Intracellular metabolites of Saccharomyces cerevisiae across nutrient limitations and growth rates in chemostats

Yeast strain FY1679 was grown in chemostats limited for glucose, nitrogen, phosphate, sulphate, ethanol or glucose plus oxygen, each at dilution rates between 0.07 and 0.2 per hour. In a chemostat the growth rate is set by the dilution rate, while the limiting nutrient determines which part of metabolism is constrained. Intracellular metabolites were profiled by gas chromatography-mass spectrometry.

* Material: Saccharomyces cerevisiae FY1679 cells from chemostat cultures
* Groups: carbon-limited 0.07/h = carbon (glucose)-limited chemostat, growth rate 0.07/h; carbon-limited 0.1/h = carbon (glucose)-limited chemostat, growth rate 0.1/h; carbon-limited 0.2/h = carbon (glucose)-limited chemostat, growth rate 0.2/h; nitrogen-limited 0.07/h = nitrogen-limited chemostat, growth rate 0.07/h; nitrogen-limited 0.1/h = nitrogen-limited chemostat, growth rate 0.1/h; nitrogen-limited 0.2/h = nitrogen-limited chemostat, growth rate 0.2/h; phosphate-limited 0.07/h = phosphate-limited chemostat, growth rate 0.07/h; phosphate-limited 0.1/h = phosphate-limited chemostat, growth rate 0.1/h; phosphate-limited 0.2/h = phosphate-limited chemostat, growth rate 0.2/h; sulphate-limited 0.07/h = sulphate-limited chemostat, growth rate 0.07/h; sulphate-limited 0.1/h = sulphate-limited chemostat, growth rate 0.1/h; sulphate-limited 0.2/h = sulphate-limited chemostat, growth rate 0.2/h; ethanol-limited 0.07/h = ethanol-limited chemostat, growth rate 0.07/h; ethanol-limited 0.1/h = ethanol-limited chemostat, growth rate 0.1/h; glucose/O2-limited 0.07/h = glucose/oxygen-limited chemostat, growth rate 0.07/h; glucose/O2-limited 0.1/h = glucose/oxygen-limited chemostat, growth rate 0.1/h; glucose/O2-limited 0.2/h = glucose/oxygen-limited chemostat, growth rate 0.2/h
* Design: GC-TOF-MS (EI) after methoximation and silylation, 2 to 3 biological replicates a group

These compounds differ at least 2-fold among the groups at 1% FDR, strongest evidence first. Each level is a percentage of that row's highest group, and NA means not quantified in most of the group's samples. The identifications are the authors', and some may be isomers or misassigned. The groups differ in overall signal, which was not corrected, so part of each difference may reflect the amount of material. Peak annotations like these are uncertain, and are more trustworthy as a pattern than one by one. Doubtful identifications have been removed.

metabolite	carbon-limited 0.07/h	carbon-limited 0.1/h	carbon-limited 0.2/h	nitrogen-limited 0.07/h	nitrogen-limited 0.1/h	nitrogen-limited 0.2/h	phosphate-limited 0.07/h	phosphate-limited 0.1/h	phosphate-limited 0.2/h	sulphate-limited 0.07/h	sulphate-limited 0.1/h	sulphate-limited 0.2/h	ethanol-limited 0.07/h	ethanol-limited 0.1/h	glucose/O2-limited 0.07/h	glucose/O2-limited 0.1/h	glucose/O2-limited 0.2/h
Aspartic acid	34	35	54	37	13	9	35	40	11	33	18	10	67	100	95	71	89
AMP	15	15	43	2	21	44	7	51	90	100	52	51	36	26	77	71	89
Trehalose	100	76	17	83	14	4	87	25	<1	7	17	1	9	57	16	71	46
Cysteine	43	11	97	15	22	32	39	100	75	68	40	42	46	40	82	44	50
FA 16:1	33	31	100	11	43	40	25	44	25	49	33	30	32	31	70	38	41

Trehalose is highest at the slowest growth rate under carbon, nitrogen and phosphate limitation and falls steeply as growth speeds up, in line with its role as a storage carbohydrate. Aspartic acid is highest in the ethanol-limited and glucose/oxygen-limited cultures.